PC 28:0

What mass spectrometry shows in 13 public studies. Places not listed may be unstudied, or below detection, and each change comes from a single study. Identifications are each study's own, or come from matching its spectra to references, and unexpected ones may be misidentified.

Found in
blood plasma (Homo sapiens): 2 studies
blood serum (Homo sapiens): 2 studies
young adult (Caenorhabditis elegans): 1 study
foreskin fibroblasts (Homo sapiens): 1 study
Huh7 cells (Homo sapiens): 1 study
breast cancer cell lines (Homo sapiens): 1 study
neuroblastoma PDX-derived organoid cells (Homo sapiens): 1 study
breast milk (Homo sapiens): 1 study
colorectal cancer organoids (Homo sapiens): 1 study
esophageal squamous cell carcinoma cells (Homo sapiens): 1 study
ovary (Mytilus edulis): 1 study
testis (Mytilus edulis): 1 study

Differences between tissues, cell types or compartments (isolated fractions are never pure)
ovary vs testis — Mytilus edulis — 3.9-fold higher (n=43)